## Targeted polar metabolites of human THP-1 monocytic cells

THP-1 is a human acute monocytic leukaemia cell line that is widely used as a model of blood monocytes. These are the unmodified parental cells, grown in RPMI-1640 medium with fetal bovine serum, from a study of transcobalamin II (TCN2). TCN2 carries vitamin B12 into cells, where B12 is needed to regenerate methionine from homocysteine in folate one-carbon metabolism. The cells were analysed with a targeted panel covering amino acids, nucleotides, cofactors and one-carbon intermediates.

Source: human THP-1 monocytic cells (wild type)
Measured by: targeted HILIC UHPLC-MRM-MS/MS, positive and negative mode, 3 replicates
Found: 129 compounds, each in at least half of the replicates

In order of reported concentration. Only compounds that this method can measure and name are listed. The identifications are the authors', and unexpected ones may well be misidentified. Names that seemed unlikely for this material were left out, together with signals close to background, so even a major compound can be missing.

Inositol; Hydroxyproline; Glutamic acid; Glycine; Lactic acid; Phosphocholine; Phosphoethanolamine; Arginine; Proline; Ornithine; Asparagine; Dihydroxyacetone phosphate; ATP; Lysine.
Glutathione disulfide; Xylulose 5-phosphate; Cystathionine; ADP; Tyrosine; IMP; Aspartic acid; NAD+; Glutamine; Phosphoserine; Histidine; Threonine; S-Adenosylmethionine; Urea.
Sorbitol; CDP-choline; Alanine; CMP; Dimethylarginine; Glycerophosphoric acid; Phenylalanine; UDP-glucose; Glucose; NADP+; CDP; Argininosuccinic acid; Valine; Creatine.
Taurine; N6,N6,N6-Trimethyllysine; Thiamine pyrophosphate; Malic acid; Guanidoacetic acid; Fructose 6-phosphate; Glycerophosphocholine; Serine: detected in 2 of 3; Ethanolamine; Nicotinamide; Methionine; Choline; Dihydrofolic acid; dUMP.
Carnitine; N-Acetylneuraminic acid; 5-Methyltetrahydrofolic acid; Succinic acid; CAR 2:0; Leucine; Methionine sulfoxide; GDP; Pyridoxal; Glucose 6-phosphate; Xanthosine 5'-monophosphate; CMP-N-acetylneuraminic acid; N-Acetylglucosamine 6-phosphate; Pyroglutamic acid.
Thiamine monophosphate; Uridine; Acetyl-CoA; GDP-fucose; N-Acetylglutamic acid; Ribose; Dimethylglycine; Deoxyguanosine; Creatinine; N-Acetylalanine; FAD; 2-Aminobutyric acid; Mannose; AMP.
2-Aminoadipic acid; CAR 3:0; GMP; Quinolinic acid; 3-Hydroxybutyric acid; Saccharopine; Kynurenine; Sarcosine; cis-Aconitic acid; Citrulline; Pantothenic acid; 5'-Methylthioadenosine; Tryptophan; gamma-Glu-Ala.
dTDP; Uracil; Cystine; Pseudouridine; Adenosine; Itaconic acid; Methylmalonic acid; Inosine; cAMP; Gly-Pro; dTMP; S-Adenosylhomocysteine; NMN; Adenine.
Guanine; 1-Methyladenosine; Gly-Leu; Uric acid; Orotic acid; Myristic acid; Xanthosine; NADH; Folic acid; N6-Acetyllysine; Guanosine; Carbamoylaspartic acid; Kynurenic acid; 2-Hydroxybutyric acid.
Nicotinic acid: detected in 2 of 3; 7-Methylguanosine; Hypoxanthine: detected in 2 of 3.

Inositol leads the list, followed by amino acids such as glutamate and glycine, lactate, and the phospholipid head-group precursors phosphocholine and phosphoethanolamine. Inositol and hydroxyproline are both ingredients of RPMI-1640, so uptake from the medium or leftover medium may contribute to their high rank. Among one-carbon intermediates, S-adenosylmethionine ranks well above methionine, and 5-methyltetrahydrofolate and dihydrofolate are measured at low levels.